Metabolites detected in human blood plasma by negative-mode untargeted LC-MS

Blood plasma was collected from Chinese adults with early primary angle-closure glaucoma and from healthy controls, and analysed together by untargeted reverse-phase liquid chromatography–mass spectrometry. Angle-closure glaucoma is a form of glaucoma in which the iris blocks drainage of fluid from the eye, raising intraocular pressure and damaging the optic nerve. This list covers compounds identified in negative ionization mode, which favours acids, sulfates and other anions, for all participants together.

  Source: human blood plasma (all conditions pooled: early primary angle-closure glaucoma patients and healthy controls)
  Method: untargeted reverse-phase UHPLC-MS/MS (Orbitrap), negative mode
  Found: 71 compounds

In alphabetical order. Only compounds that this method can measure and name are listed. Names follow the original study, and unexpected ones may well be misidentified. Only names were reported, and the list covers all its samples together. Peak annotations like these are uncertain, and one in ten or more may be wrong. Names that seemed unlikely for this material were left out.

  1,7-Dimethyluric acid
  16-Hydroxyhexadecanoic acid
  17-Hydroxypregnenolone sulfate
  2-Furoylglycine
  2-Hydroxyisocaproic acid
  3-(3-Hydroxyphenyl)propionic acid sulfate
  3-Hydroxydodecanoic acid
  3-Hydroxyisovaleric acid
  3-Methyl-2-oxobutanoic acid
  3-Methyl-2-oxovaleric acid
  4-Hydroxyhippuric acid
  7-Ketodeoxycholic acid
  alpha-CEHC
  Androstane-3,17-diol 17-sulfate
  Androsterone glucuronide
  Aspartic acid
  Azelaic acid
  Biliverdin
  Caffeic acid 3-sulfate
  Capryloylglycine
  Cholic acid
  CMPF
  Dehydroepiandrosterone sulfate
  Deoxycholic acid 3-sulfate
  Dihydroferulic acid 4-O-sulfate
  FA 20:1
  FA 20:2
  FA 22:4
  FA 22:5
  FA 24:1
  Ferulic acid 4-sulfate
  gamma-CEHC
  gamma-Linolenic acid
  Gly-Gly
  Glycochenodeoxycholic acid
  Glycochenodeoxycholic acid 3-sulfate
  Glycocholic acid
  Glycolithocholic acid
  Hexadecanedioic acid
  Hydroxyphenyllactic acid
  Hypoxanthine
  Indoxyl sulfate
  Lithocholic acid 3-sulfate
  LPC 18:3
  LPE 22:4
  LPE 22:5
  LPE P-16:0
  LPE P-18:1
  Methylpyrogallol sulfate
  N-Acetylmethionine
  N-Acetyltryptophan
  Nicotinuric acid
  p-Cresol glucuronide
  p-Cresol sulfate
  Palmitoleic acid
  PE 18:1_18:2
  PE P-16:0/20:3
  Pentadecanoic acid
  Phenol sulfate
  Phenyllactic acid
  Pregnenolone sulfate
  Riboflavin
  S1P
  Sebacic acid
  Suberic acid
  Succinic acid
  Taurine
  Theophylline
  Threonic acid
  Uric acid
  Uridine

Many of the names are conjugated bile acids and steroid sulfates such as glycocholic acid, glycochenodeoxycholic acid and DHEA sulfate, along with gut-microbial and dietary products like indoxyl sulfate, p-cresol sulfate and phenol sulfate. Several entries reflect diet rather than host metabolism, including theophylline from caffeine, ferulic and caffeic acid sulfates from plant foods, and CMPF, a furan fatty acid linked to fish intake. Because patients and controls are pooled, the list says which compounds are present in plasma, not how they differ with disease.